**Small molecules in blood plasma of healthy young men during a 36-hour fast (1 to 256 of 512)**

Healthy, normal-weight young men fasted for 36 hours after a standardized evening meal, and venous blood plasma was sampled repeatedly throughout the fast. Plasma was profiled by untargeted liquid chromatography–tandem mass spectrometry, and compounds were matched mainly to a library of authentic standards. Values are averaged over all sampling times of the fasting period.

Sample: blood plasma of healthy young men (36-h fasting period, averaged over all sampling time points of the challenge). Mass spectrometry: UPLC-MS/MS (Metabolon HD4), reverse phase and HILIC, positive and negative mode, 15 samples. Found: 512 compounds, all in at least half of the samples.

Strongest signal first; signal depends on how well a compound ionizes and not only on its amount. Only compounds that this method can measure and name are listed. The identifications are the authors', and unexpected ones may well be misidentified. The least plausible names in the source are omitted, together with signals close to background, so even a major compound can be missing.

rank,molecule
1,Glutamine
2,Proline
3,Carnitine
4,Leucine
5,Arginine
6,Phenylalanine
7,Isoleucine
8,Histidine
9,Lysine
10,Creatinine
11,CAR 2:0
12,Alanine
13,Betaine
14,Tryptophan
15,Creatine
16,Threonine
17,Methionine
18,Tyrosine
19,Glucose
20,Urea
21,Citrulline
22,1-Methylhistidine
23,Ornithine
24,Uric acid
25,LPC 16:0
26,Stachydrine
27,Choline
28,alpha-Tocopherol
29,Citric acid
30,Glutamic acid
31,Pipecolic acid
32,Glycerophosphocholine
33,Asparagine
34,Phosphate
35,Serine
36,p-Cresol sulfate
37,Lactic acid
38,Glycine
39,Lauric acid
40,3-Hydroxybutyric acid
41,ADMA or SDMA
42,2-Aminobutyric acid
43,LPC 18:2
44,Cholesterol
45,Dehydroepiandrosterone sulfate
46,"1,5-Anhydroglucitol"
47,Deoxycarnitine
48,LPC 18:0
49,LPC 18:1
50,Ketoleucine
51,Erythronic acid (tentative)
52,Threonic acid
53,2-Hydroxybutyric acid
54,"N6,N6,N6-Trimethyllysine"
55,Phenylacetylglutamine
56,Theobromine
57,Homoarginine
58,Sulfate (tentative)
59,trans-4-Hydroxyproline
60,15-Methylpalmitic acid
61,gamma-Glu-Gln
62,CAR 3:0
63,Valine
64,Glyceric acid
65,Dimethylglycine
66,3-Methyl-2-oxovaleric acid
67,2-Hydroxypalmitic acid
68,Trimethylamine N-oxide
69,LPC 20:4 (tentative)
70,N-Methylproline
71,4-(Methylamino)butanoic acid
72,Trigonelline
73,LPC 16:0 (tentative)
74,Pro-Hyp
75,Kynurenine
76,Bilirubin
77,Guanidoacetic acid
78,Indoxyl sulfate
79,MG 16:0
80,Pyroglutamic acid
81,Capric acid
82,CMPF
83,Linoleamide
84,Androsterone sulfate
85,Retinol
86,Succinic acid
87,Pregnenediol disulfate (tentative)
88,Uridine
89,Phenol sulfate
90,Cystine
91,Imidazolelactic acid
92,Urocanic acid
93,3-Aminoisobutyric acid
94,Indolelactic acid
95,Pyruvic acid
96,Sarcosine
97,Phytanic acid
98,3-Methyl-2-oxobutanoic acid
99,FA 12:1
100,Piperine
101,Malic acid
102,beta-Alanine
103,Malonic acid
104,Hypoxanthine
105,Pregnane steroid monosulfate (tentative)
106,LPC 20:3 (tentative)
107,2-Oxoglutaric acid
108,FA 11:1
109,3-Hydroxyisobutyric acid
110,CAR 10:0
111,CAR 4:0
112,Isobutyrylcarnitine
113,Hippuric acid
114,LPC 18:2 (tentative)
115,2-Hydroxy-3-methylbutyric acid
116,Phosphocholine
117,Bilirubin (tentative)
118,Epiandrosterone sulfate
119,CAR 8:0
120,LPC 22:6 (tentative)
121,Aspartic acid
122,Methionine sulfoxide
123,Gluconic acid
124,7-Methylguanine
125,Cysteine-glutathione disulfide
126,2-Hydroxystearic acid
127,Oxalic acid
128,1-Methylnicotinamide
129,1-Methyladenosine
130,4-Hydroxyphenyllactic acid
131,LPC 18:1 (tentative)
132,Palmitamide
133,Pseudouridine
134,Isovalerylcarnitine
135,Acisoga
136,LPE 20:4 (tentative)
137,S-Allylcysteine
138,Sulfolithocholylglycine (tentative)
139,3-Methylhistidine
140,CAR 18:1
141,Arabinonic acid or Xylonic acid
142,Glycocholenic acid sulfate (tentative)
143,Homostachydrine (tentative)
144,CAR 16:0
145,gamma-Glu-Gly
146,Glycerophosphoethanolamine
147,Cysteine
148,Caffeine
149,Ribonic acid
150,LPC 17:0
151,"5alpha-Androstane-3beta,17beta-diol disulfate"
152,Glutarylcarnitine
153,CAR 14:1 (tentative)
154,Allantoin
155,N1-Methyl-2-pyridone-5-carboxamide
156,3-Hydroxybutyrylcarnitine
157,Glycochenodeoxycholic acid
158,N-Acetylarginine
159,myo-Inositol
160,1-Methylimidazoleacetic acid
161,Mannose
162,4-Acetamidobutanoic acid
163,CAR 12:0
164,Nicotinamide
165,Ethylmalonic acid
166,Acetoacetic acid
167,AMP
168,Quinic acid
169,7alpha-Hydroxy-3-oxo-4-cholestenoic acid
170,3-Hydroxymyristic acid
171,17-Methylstearic acid
172,CAR 6:0
173,Alliin
174,Acetylglycine
175,gamma-Glu-Ala
176,Cysteinylglycine disulfide
177,Fructose
178,Phosphoethanolamine
179,Ergothioneine
180,gamma-Tocopherol or beta-Tocopherol
181,epsilon-(gamma-Glutamyl)lysine
182,13-HODE or 9-HODE
183,Indole-3-propionic acid
184,LPC 20:5 (tentative)
185,LPC 14:0
186,Xanthine
187,Caprylic acid
188,Kynurenic acid
189,CAR 18:2 (tentative)
190,N-Acetylneuraminic acid
191,LPC 22:5 (tentative)
192,Catechol sulfate
193,Sorbitol
194,LPC 15:0 (tentative)
195,N-Acetylalliin
196,LPC P-16:0 (tentative)
197,LPE 20:3 (tentative)
198,16-Hydroxyhexadecanoic acid
199,N-Acetylputrescine
200,1-Pyrroline-5-carboxylic acid
201,Glycerol
202,Pantothenic acid
203,Deoxycholic acid
204,Taurocholenate sulfate
205,Homocitrulline
206,Betonicine
207,gamma-Glu-Leu
208,Indole-3-acetic acid
209,Pregnenolone sulfate
210,16alpha-Hydroxy-DHEA 3-sulfate
211,LPC O-16:0
212,CAR 18:0
213,3-Hydroxydodecanoic acid
214,gamma-Glu-Thr (tentative)
215,Tartronic acid
216,Methionine sulfone
217,Cys-Gly
218,2-Oxobutanoic acid
219,3-Hydroxy-3-methylglutaric acid
220,Fumaric acid
221,Hypotaurine
222,LPE 18:2 (tentative)
223,N-Methylpipecolic acid
224,"N2,N2-Dimethylguanosine"
225,Methylmalonic acid
226,"3beta,7alpha-Dihydroxy-5-cholestenoic acid"
227,Taurolithocholic acid 3-sulfate
228,N-Acetylserine
229,gamma-Glu-Met
230,LPC 18:3 (tentative)
231,CAR 14:0
232,Maleic acid
233,CAR 5:1
234,CAR 6:0;DC
235,3-Hydroxydecanoic acid
236,5'-Methylthioadenosine
237,N-Acetylaspartic acid
238,gamma-Glu-His
239,Palmitoylcholine
240,MG 18:2
241,CAR 5:0
242,3-Methylglutarylcarnitine
243,5-Hydroxylysine
244,Pro-Gly
245,Theophylline
246,4-Guanidinobutanoic acid
247,O-Sulfotyrosine
248,Glycodeoxycholic acid sulfate
249,N-Acetylalanine
250,Octadecanedioic acid
251,Androstanediol monosulfate
252,3-Hydroxyisovaleric acid
253,Succinylcarnitine
254,3-Methylxanthine
255,4-Methylcatechol sulfate
256,Methyl 4-hydroxybenzoate sulfate

Amino acids lead the list, with glutamine, proline and essential amino acids such as leucine near the top, alongside carnitine and acetylcarnitine (CAR 2:0). Creatinine, creatine, urea, citrulline and ornithine also rank high, as does glucose, with the ketone body 3-hydroxybutyric acid somewhat lower.